## Ala-Phe

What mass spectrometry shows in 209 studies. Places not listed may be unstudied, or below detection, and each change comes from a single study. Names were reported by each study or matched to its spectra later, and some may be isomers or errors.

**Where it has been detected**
- feces (Mus musculus)  28 studies
- feces (Homo sapiens)  19 studies
- liver (Mus musculus)  10 studies
- cecal contents (Mus musculus)  6 studies
- intestinal contents (Mus musculus)  4 studies
- blood serum (Mus musculus)  4 studies
- colon contents (Mus musculus)  4 studies
- feces (Rattus norvegicus)  4 studies
- saliva (Homo sapiens)  3 studies
- leaf (Arabidopsis thaliana)  2 studies
- blood serum (Homo sapiens)  2 studies
- colon (Mus musculus)  2 studies
- rumen fluid (Ovis aries)  2 studies
- mycelium (Verticillium dahliae)  2 studies
- intestinal contents (Acrossocheilus fasciatus)  1 study
- salivary gland (Aedes aegypti)  1 study
- cultured cells (Alexandrium pacificum)  1 study
- hindgut (Apis mellifera)  1 study
- abdomen (Apis mellifera)  1 study
- hemolymph (Apis mellifera)  1 study
- leaf (Arabidopsis thaliana with Botrytis cinerea)  1 study
- whole plant (Arabidopsis thaliana)  1 study
- leaf (Arabidopsis thaliana with Pseudomonas syringae)  1 study
- polyp (Aurelia coerulea)  1 study
- polyp (Aurelia coerulea with Bacillus paramycoides)  1 study
- fruiting body (Auricularia heimuer)  1 study
- cultured cells (Auxenochlorella pyrenoidosa)  1 study
- leaf (Avena sativa)  1 study
- cultured cells (Bacillus siamensis)  1 study
- liver (Bos grunniens)  1 study
- jejunum (Bos grunniens)  1 study
- jejunum (Bos grunniens with Escherichia coli)  1 study
- jejunum (Bos grunniens with Escherichia coli with Pediococcus pentosaceus)  1 study
- feces (Bos taurus)  1 study
- rumen fluid (Bos taurus)  1 study
- leaf (Camellia sinensis)  1 study
- testis (Capra hircus)  1 study
- rumen fluid (Capra hircus)  1 study
- seed (Chenopodium album)  1 study
- seed (Chenopodium formosanum)  1 study
- seed (Chenopodium quinoa)  1 study
- cultured cells (Chlorella)  1 study
- cultured cells (Chlorella sp.)  1 study
- cultured cells (Chromochloris zofingiensis)  1 study
- pistil (Clematis)  1 study
- CHO cells (Cricetulus griseus)  1 study
- intestine (Ctenopharyngodon idella)  1 study
- root (Cucurbita pepo)  1 study
- hindgut (Cyprinus carpio)  1 study
- hindgut (Cyprinus carpio with Aeromonas hydrophila)  1 study
- intestinal contents (Cyprinus carpio)  1 study
- liver (Eleutheronema tetradactylum)  1 study
- intestine (Eleutheronema tetradactylum)  1 study
- cultured cells (Escherichia coli)  1 study
- intestinal contents (Gallus gallus)  1 study
- cecal contents (Gallus gallus)  1 study
- breast muscle (Gallus gallus)  1 study
- jejunal contents (Gallus gallus)  1 study
- liver (Gallus gallus)  1 study
- leaf (Ginkgo biloba)  1 study
- mycelium (Glomerella cingulata)  1 study
- cultured cells (Hannaella zeae)  1 study
- cultured cells (Helicobacter pylori)  1 study
- HONE-1 cells (Homo sapiens)  1 study
- HepG2 cells (Homo sapiens)  1 study
- bronchoalveolar lavage fluid (Homo sapiens with Mycoplasma pneumoniae)  1 study
- HCT116 cells (Homo sapiens)  1 study
- bronchoalveolar lavage fluid (Homo sapiens)  1 study
- blood plasma (Homo sapiens)  1 study
- stomach (Homo sapiens)  1 study
- diabetic foot ulcer (Homo sapiens with Staphylococcus aureus)  1 study
- THLE-2 cells (Homo sapiens)  1 study
- skin fibroblasts (Homo sapiens)  1 study
- biliary organoids (Homo sapiens)  1 study
- A2780/DDP cells (Homo sapiens)  1 study
- colorectum (Homo sapiens)  1 study
- synovial fluid (Homo sapiens)  1 study
- intestinal contents (Larimichthys crocea)  1 study
- root (Medicago sativa)  1 study
- leaf (Medicago sativa)  1 study
- cultured cells (Microcystis aeruginosa)  1 study
- intestinal contents (Micropterus salmoides)  1 study
- cecal contents (Mus musculus with Clostridioides difficile)  1 study
- feces (Mus musculus with Romboutsia ilealis)  1 study
- enthesis interstitial fluid (Mus musculus)  1 study
- heart (Mus musculus)  1 study
- tumor-associated macrophages (Mus musculus)  1 study
- heart left ventricle (Mus musculus)  1 study
- hepatocellular carcinoma (Mus musculus)  1 study
- feces (Mus musculus with Limosilactobacillus fermentum)  1 study
- skeletal muscle (Mus musculus)  1 study
- feces (Mus musculus with Saccharomyces boulardii)  1 study
- intestine (Mus musculus)  1 study
- subcutaneous adipose tissue (Mus musculus)  1 study
- colonic contents (Mus musculus)  1 study
- intestinal contents (Mus musculus with Escherichia coli)  1 study
- stomach (Mus musculus)  1 study
- kidney (Mus musculus)  1 study
- NIH-3T3 cells (Mus musculus)  1 study
- leaf (Nicotiana tabacum)  1 study
- cultured cells (Nostoc sp.)  1 study
- longissimus dorsi muscle (Oryctolagus cuniculus)  1 study
- feces (Ovis aries)  1 study
- longissimus dorsi muscle (Ovis aries)  1 study
- leaf (Piper sarmentosum)  1 study
- flower (Piper sarmentosum)  1 study
- fruit (Piper sarmentosum)  1 study
- hemolymph (Plagiodera versicolora)  1 study
- leaf (Populus deltoides)  1 study
- phloem (Populus deltoides)  1 study
- cecal contents (Rattus norvegicus)  1 study
- colon (Rattus norvegicus)  1 study
- esophagus (Rattus norvegicus)  1 study
- blood serum (Rattus norvegicus)  1 study
- blood plasma (Rattus norvegicus)  1 study
- CTX TNA2 cells (Rattus norvegicus)  1 study
- feces (Rhinolophus ferrumequinum)  1 study
- cultured cells (Salmonella enterica)  1 study
- intestine (Seriola dumerili)  1 study
- liver (Silurus meridionalis)  1 study
- fruit (Solanum lycopersicum)  1 study
- shoot (Solanum tuberosum)  1 study
- cultured cells (Staphylococcus aureus)  1 study
- cultured cells (Streptomyces virginiae)  1 study
- biceps femoris muscle (Sus scrofa)  1 study
- endometrium (Sus scrofa)  1 study
- colon contents (Sus scrofa)  1 study
- jejunum (Sus scrofa)  1 study
- longissimus dorsi muscle (Sus scrofa)  1 study
- feces (Trachemys scripta elegans)  1 study
- root (Triticum aestivum)  1 study
- leaf (Triticum aestivum)  1 study
- leaf (Zea mays)  1 study
- forest soil (microbial community)  1 study
- soil (microbial community with Glycine max)  1 study
- cultured cells (microbial community)  1 study
- fermented vegetable (microbial community with Brassica napus with Allium chrysanthum)  1 study

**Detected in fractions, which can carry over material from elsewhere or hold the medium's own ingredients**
- cultured cells, extracellular vesicles (Alicyclobacillus acidoterrestris)  1 study
- cell suspension culture, soluble fraction (Arabidopsis thaliana)  1 study
- cultured cells, extracellular vesicles (Bacillus subtilis)  1 study
- cultured cells, culture medium (Enterococcus faecium)  1 study
- cultured cells, outer membrane vesicles (Escherichia coli)  1 study
- culture medium (Escherichia coli)  1 study
- root, root exudates (Glycine max)  1 study
- Caco-2 cells, culture medium (Homo sapiens)  1 study
- cultured cells, culture medium (Lacticaseibacillus rhamnosus)  1 study
- cultured cells, outer membrane vesicles (Lactococcus lactis)  1 study
- cultured cells, culture medium (Limosilactobacillus fermentum)  1 study
- root, root exudates (Musa acuminata)  1 study

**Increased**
- caecal contents of juvenile BALB/c mice | LPS+OVA airway inflammation vs PBS control, females | 2× (n=5)
- conditioned MRS medium of Lacticaseibacillus rhamnosus M2b cultures | uric acid (6400 µmol/L, 48 h) vs MRS medium alone | 4.6× (n=6)
- mycelium of Streptomyces strain KH13 (Streptomyces virginiae) scraped from CPDA plates | confrontation culture with fungal pathogen vs KH13 grown alone | 1.7× (n=3)
- embryos of developing Juglans mandshurica fruit | 50 vs 30 days after pollination | 4.8× (n=3)
- feces of mice | high-fat diet vs control diet | 8.4× (n=3)
- polyps of the moon jellyfish Aurelia coerulea | co-culture with Bacillus SG15 vs seawater, 32 days | 2.2× (n=6)
- roots of field-grown Medicago sativa (alfalfa) on saline-alkali soil | cv. Zhaodong vs cv. Blue Moon, September (20 °C soil) | 1.7× (n=4)

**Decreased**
- cisplatin-resistant human A2780/DDP ovarian cancer cells | cisplatin (10 µM, 24 h) vs control | 1.6× (n=3)
- exosomes (extracellular vesicles) isolated from cultures of Alicyclobacillus acidoterrestris DSM 3922 | acid stress at pH 2.5 vs control at pH 4.0 | 4.5× (n=4)
- DMEM/F12 culture medium | E. coli-conditioned vs fresh DMEM/F12 medium | 2.1× (n=5)
- feces of mice | Hypsizygus marmoreus vs none, both on a high-fat diet | 2× (n=5)
- Huang Suan fermented vegetable made from young rapeseed pods and Allium chrysanthum | fermentation day 5 vs day 0 | 2.5× (n=3)
- Huang Suan fermented vegetable made from young rapeseed pods and Allium chrysanthum | fermentation day 10 vs day 0 | 3× (n=3)